## Small molecules in intact lower-leg skin of older adults (rows 1–292 of 584)

Full-thickness punch biopsies were taken from intact skin of the distal lower leg of healthy volunteers over 60 years old. This is the baseline material for a study of acute and chronic wound healing. The extracts were profiled by untargeted liquid chromatography–mass spectrometry, covering polar metabolites and lipids.

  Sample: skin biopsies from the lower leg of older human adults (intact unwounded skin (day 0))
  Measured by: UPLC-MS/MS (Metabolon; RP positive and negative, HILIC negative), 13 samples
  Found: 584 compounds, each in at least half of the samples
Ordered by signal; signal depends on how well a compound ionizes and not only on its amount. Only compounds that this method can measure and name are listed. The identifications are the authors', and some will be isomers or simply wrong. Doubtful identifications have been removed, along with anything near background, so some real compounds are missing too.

  Creatine
  Citrulline
  Urocanic acid
  Serine
  Proline
  Alanine
  Glutamic acid
  Isoleucine
  Glutamine
  Threonine
  Leucine
  Valine
  Phenylalanine
  Pyroglutamic acid
  Stearic acid
  Palmitic acid
  Arginine
  Carnitine
  CAR 2:0
  Choline
  SM 34:1;O2
  PC 16:0_18:1
  Taurine
  PC 18:0_18:2 (tentative)
  Glycine
  Betaine
  Aspartic acid
  PC 16:0_18:2
  Lysine
  Tyrosine
  Methionine
  Ornithine
  Creatinine
  Asparagine
  Tryptophan
  PC 18:0_20:4
  PC 18:1_18:2 (tentative)
  Glycerophosphocholine
  cis-Urocanic acid
  Phosphocholine
  PC 16:0_20:4
  Histidine
  SM 18:1;O2/24:1 or SM 18:2;O2/24:0 (tentative)
  Lactic acid
  PC 18:0_18:1
  Phosphoethanolamine
  Urea
  Inosine
  PC 16:0_16:0
  Histamine
  Stachydrine
  Nicotinamide
  PE P-16:0/20:4 (tentative)
  Oleic acid or Vaccenic acid
  Guanine
  3-Amino-2-piperidone
  Uridine
  Hydroxyproline
  Malic acid
  alpha-Tocopherol
  Threonic acid
  Citric acid
  PC 16:0_16:1 (tentative)
  PS 18:0_18:2
  PE 18:0_20:4
  PE P-18:0/20:4 (tentative)
  Adenosine
  SM 18:1;O2/18:0
  5-Aminovaleric acid betaine
  SM 42:3;O2 (tentative)
  Trigonelline
  PC P-16:0/20:4 (tentative)
  Dehydrophytosphingosine (tentative)
  Cholesterol
  SM 18:1;O2/22:0 (tentative)
  PC 18:2_18:2
  Uric acid
  N-Acetylserine
  Phosphate
  myo-Inositol
  SM 18:1;O2/14:0 or SM 16:1;O2/16:0 (tentative)
  SM 18:1;O2/24:0
  PE P-16:0/18:1 (tentative)
  2-Hydroxypalmitic acid
  Thioproline
  SM 18:1;O2/22:1 or SM 18:2;O2/22:0 or SM 16:1;O2/24:1 (tentative)
  PE 18:0_18:1
  CAR 4:0
  Myristic acid
  Hypoxanthine
  SM 33:1;O2 (tentative)
  Linoleic acid
  SM 18:2;O2/16:0 or SM 18:1;O2/16:1 (tentative)
  Nicotinamide riboside
  Glutamic acid 5-methyl ester
  SM 38:1;O2 (tentative)
  p-Cresol sulfate
  Cytidine
  Deoxycarnitine
  Glycerophosphoethanolamine
  Glutathione disulfide
  Cysteine-glutathione disulfide
  3-Methylhistidine
  PS 18:0_20:4
  SM 18:0;O2/16:0 (tentative)
  Succinic acid
  Glucose
  SM 35:1;O2
  PE 16:0_18:1
  Xanthine
  PE 18:1_20:4 (tentative)
  PE P-16:0/18:2 (tentative)
  PC 16:1_18:2 (tentative)
  PC 14:0_16:0
  SM 18:1;O2/16:0;O
  PC 16:0_22:6
  Glycerol 3-phosphate
  Guanidoacetic acid
  Guanosine
  Pro-Gly
  1,5-Anhydroglucitol
  PC P-16:0/18:2 (tentative)
  Arachidic acid
  LPC 16:0
  CAR 3:0
  Erythronic acid (tentative)
  Heptadecanoic acid
  CAR 5:0
  gamma-Glu-Gly
  PC 16:0_18:0
  Palmitoleic acid
  N-Methylproline
  PC P-16:0/18:1 (tentative)
  Arachidonic acid
  2-Hydroxystearic acid
  beta-Alanine
  PE 16:0_18:2
  SM 18:1;O2/18:1 or SM 18:2;O2/18:0
  gamma-Glu-His
  Cer 18:1;O2/16:0
  SM 41:2;O2 (tentative)
  PC 18:0_22:6
  PS 16:0_18:1
  PC P-16:0/16:0 (tentative)
  gamma-Glu-Ser
  LPC 18:0
  LPE 20:4 (tentative)
  Oxalic acid
  Caffeine
  gamma-Tocopherol or beta-Tocopherol
  N,N,N-Trimethyl-alanylproline betaine
  MG 16:0
  gamma-Glu-Thr
  Glyceric acid
  PC 18:2_20:4 (tentative)
  PE 16:0_20:4 (tentative)
  SPB 16:1;O2 (tentative)
  Trimethylamine N-oxide
  Cysteine
  Hypaphorine
  Methyl phosphate
  Sphingosine
  Dimethylglycine
  N6-Methyllysine
  SM 18:1;O2/23:0 (tentative)
  PE P-18:0/18:1
  Hippuric acid
  Pipecolic acid
  Hypotaurine
  3-Aminoisobutyric acid
  Sulfate (tentative)
  3-Phosphoglyceric acid
  SM 38:2;O2 (tentative)
  N-Monomethylarginine
  Phenol sulfate
  LPE 18:1
  LPC 18:1
  LPE 18:0
  PI 18:0_18:2
  gamma-Glu-Gln
  CAR 18:1
  Theobromine
  gamma-Glu-Val
  Ergothioneine
  S-Methylcysteine sulfoxide
  N6,N6,N6-Trimethyllysine
  Acetylglycine
  CAR 18:2 (tentative)
  1-Methylhistidine
  Cholesterol sulfate
  PE 18:0_22:6 (tentative)
  3-Hydroxystachydrine (tentative)
  Ophthalmic acid
  Quinic acid
  Methionine sulfoxide
  PC P-16:0/16:1 (tentative)
  Adenine
  13-HODE or 9-HODE
  Glycerol
  CAR 16:0
  PC 18:1_22:6 (tentative)
  epsilon-(gamma-Glutamyl)lysine
  2'-CMP or 3'-CMP
  SM 39:1;O2 (tentative)
  FA 20:1
  LPE P-16:0 (tentative)
  NMN
  Imidazolelactic acid
  LPC 18:2
  Catechol sulfate
  Pantothenic acid
  Cytidine 2',3'-cyclic phosphate
  1-Methylnicotinamide
  N-Acetylaspartic acid
  N-Acetylisoputreanine
  Phenylacetylglutamine
  4-Hydroxybenzoic acid
  Gly-Val
  Fructoselysine
  3-Hydroxypyridine sulfate
  S-Methylcysteine
  PE 18:2_18:2 (tentative)
  N-Acetylthreonine
  CAR 4:0;OH
  N-Acetylglucosamine or N-Acetylgalactosamine
  PE 16:0_22:6 (tentative)
  SPH 17:1;O2
  Kynurenine
  Cer 42:3;O2 (tentative)
  Fumaric acid
  N-Acetylmethionine
  LPC 20:4 (tentative)
  Pro-Hyp
  Cystine
  SM 18:2;O2/24:2 (tentative)
  Piperine
  3-Hydroxybutyrylglycine
  gamma-Glu-Cit (tentative)
  LPE P-18:1 (tentative)
  SM 37:1;O2 (tentative)
  N-Acetylneuraminic acid
  1-Carboxyethylvaline
  Ascorbic acid
  LPI 18:0
  4-Hydroxyphenyllactic acid
  2-Piperidone
  SM 40:3;O2 (tentative)
  Galactosylhydroxylysine
  FA 17:1
  MG 18:1
  LPE 18:2 (tentative)
  LPE P-18:0 (tentative)
  1-Pyrroline-5-carboxylic acid
  CAR 18:0
  gamma-Glu-Ile (tentative)
  Pseudouridine
  N1-Acetylspermidine
  HexCer 18:1;O2/16:0
  Adenosine 2'-phosphate
  Cer 18:1;O2/16:0;OH
  Sphinganine
  2-Hydroxy-3-methylbutyric acid
  S-Adenosylhomocysteine
  Ketoleucine
  FA 20:3
  Phosphoenolpyruvic acid
  Imidazoleacetic acid
  Indoxyl sulfate
  N-Acetylalanine
  FA 14:1
  CAR 8:0
  Theophylline
  Cer 32:1;O2 (tentative)
  4-Guanidinobutanoic acid
  Cholest-4-en-3-one
  N5-Acetylornithine
  Palmitoylethanolamide
  Phosphocreatine
  1-Methyl-4-imidazoleacetic acid
  Arabonic acid or Xylonic acid
  2-Hydroxybutyric acid or 2-Hydroxyisobutyric acid
  Oleoyl ethanolamide
  3-Ureidopropionic acid
  CAR 6:0
  SM 36:0;O2 (tentative)
  Retinol
  CMPF
  Dihydroxyacetone phosphate
  Val-Gly
  Gluconic acid
  FA 22:1
  2-Hydroxybehenic acid

Free amino acids (serine, proline, alanine, glutamic acid), citrulline, urocanic acid and pyroglutamic acid rank near the top. These are major components of the natural moisturizing factor that comes from filaggrin breakdown in the outer layer of the epidermis. Creatine and carnitine are also prominent.